## Metabolites in blood plasma of patients with MSI-H/dMMR gastrointestinal cancer (positive-ion LC-MS)

Baseline plasma was collected from patients with microsatellite instability-high or mismatch-repair-deficient gastrointestinal cancer before anti-PD-1/PD-L1 immunotherapy. The study relates gut microbes and circulating metabolites to treatment resistance. Methanol extracts were measured by untargeted LC-MS in positive ion mode, and samples from all patients are combined here.

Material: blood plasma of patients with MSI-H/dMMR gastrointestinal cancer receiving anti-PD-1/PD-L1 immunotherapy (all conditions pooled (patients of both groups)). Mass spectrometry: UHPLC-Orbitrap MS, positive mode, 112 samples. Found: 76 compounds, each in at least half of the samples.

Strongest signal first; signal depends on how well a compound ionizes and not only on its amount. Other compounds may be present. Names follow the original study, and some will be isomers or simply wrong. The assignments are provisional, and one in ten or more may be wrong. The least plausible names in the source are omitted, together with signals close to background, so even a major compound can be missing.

rank	compound	detected in
1	LPC 16:0	112/112
2	LPC 18:2	112/112
3	PC 34:2	112/112
4	Glycerophosphocholine	112/112
5	Betaine	112/112
6	Creatinine	112/112
7	Carnitine	112/112
8	SM 34:1;O2	112/112
9	LPC 18:0	112/112
10	LPC 20:4	112/112
11	PC 36:2	112/112
12	PC 36:4	112/112
13	PC 34:1	112/112
14	LPC 18:1	112/112
15	PC 36:3	112/112
16	Arginine	112/112
17	PC 38:6	112/112
18	Histidine	112/112
19	LPC 22:6	112/112
20	PC 38:5	112/112
21	Bilirubin	112/112
22	PC P-38:4	112/112
23	PC 40:6	112/112
24	PC P-36:4	112/112
25	Hypoxanthine	112/112
26	ADMA	112/112
27	Proline	112/112
28	PC 32:0	112/112
29	LPC 22:5	112/112
30	PC 34:3	112/112
31	SM 18:0;O2/16:0	112/112
32	Ornithine	112/112
33	CAR 10:0	112/112
34	PC 32:1	112/112
35	PC 36:5	112/112
36	PC P-34:1	112/112
37	LPC 18:3	112/112
38	CAR 10:1	112/112
39	3-Methylhistidine	112/112
40	LPC 17:0	112/112
41	Pipecolic acid	112/112
42	PC 35:2	112/112
43	LPC 20:2	112/112
44	LPC 22:4	112/112
45	CAR 8:0	112/112
46	PC 32:2	112/112
47	PE P-38:4	112/112
48	Linoleic acid	112/112
49	PE P-38:5	112/112
50	CAR 14:2	112/112
51	N6,N6,N6-Trimethyllysine	112/112
52	LPE 20:4	112/112
53	PC P-38:6	112/112
54	CAR 12:0	112/112
55	LPC 20:1	112/112
56	CAR 12:1	112/112
57	PC 40:4	112/112
58	LPE 16:0	112/112
59	PC 30:0	112/112
60	PE 38:6	112/112
61	PE 36:4	112/112
62	PE P-38:6	112/112
63	LPE 18:1	112/112
64	Cystine	112/112
65	Methionine	112/112
66	LPC 20:0	112/112
67	N1-Acetylspermidine	112/112
68	N-Acetylalanine	112/112
69	Asparagine	112/112
70	Cer 18:1;O2/16:0	112/112
71	N-Acetylasparagine	112/112
72	LPE 22:5	112/112
73	N-Acetylputrescine	112/112
74	Xanthurenic acid	112/112
75	Oleic acid	112/112
76	Hippuric acid	104/112

Choline-containing lipids dominate the top of the ranking, with lysophosphatidylcholines, phosphatidylcholines and sphingomyelin all prominent. Glycerophosphocholine, betaine, creatinine, carnitine and arginine are the leading polar metabolites.